Polar anionic metabolites in feces of healthy C57BL/6J mice (negative-mode HILIC)

Feces were collected from adult male and female C57BL/6J mice that received only drinking water, as untreated controls in a colitis experiment. Polar metabolites were extracted with methanol and measured by targeted hydrophilic interaction chromatography with triple-quadrupole mass spectrometry in negative ionization mode. Feces hold the combined metabolism of the host, its diet and the gut microbiota.

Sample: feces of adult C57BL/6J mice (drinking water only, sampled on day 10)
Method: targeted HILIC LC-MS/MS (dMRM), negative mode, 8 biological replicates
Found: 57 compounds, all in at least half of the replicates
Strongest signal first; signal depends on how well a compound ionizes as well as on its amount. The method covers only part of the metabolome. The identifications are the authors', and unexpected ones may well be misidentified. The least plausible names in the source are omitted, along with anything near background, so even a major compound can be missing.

Succinic acid; Uracil; Malic acid; Xanthine; Guanidinosuccinic acid or N-Acetylaspartic acid; N-Acetylglutamic acid; 2-Hydroxyglutaric acid; N-Acetylneuraminic acid; Hydroquinone; Uridine; 2-Oxoglutaric acid; Pyruvic acid; Gluconic acid; Aspartic acid; Deoxyuridine; Uric acid; Salicylic acid; N-Acetylproline; Inosine; 2-Oxoadipic acid.
3-Dehydroshikimic acid; Pyridoxine; Glucuronic acid; 4-Hydroxybenzoic acid; Pyridoxal; Lactic acid; Quinic acid; Glyceric acid; 3-Hydroxyphenylacetic acid; Urocanic acid; 3-(2-Hydroxyphenyl)propanoic acid; N-Acetylleucine; Hydroxyphenyllactic acid; N-Formylmethionine; Suberic acid; N-Acetylphenylalanine; 2-Hydroxybutyric acid; Threonine; Homogentisic acid; Glucose 6-phosphate.
dTMP; Fructose 6-phosphate; Mevalonic acid; Deoxyribose; 3-Hydroxybutyric acid; N-Acetyltryptophan; Cysteic acid; Gentisic acid; Glycerol 3-phosphate; Creatine; Mandelic acid; Allantoin; Vanylglycol; Cytidine; FAD; Deoxycytidine; Dihydrouracil.

Succinic acid, an intermediate of bacterial fermentation, gives the strongest signal, followed by uracil, malic acid and xanthine. Quinic, salicylic and 4-hydroxybenzoic acids are probably plant compounds from the chow or their microbial products.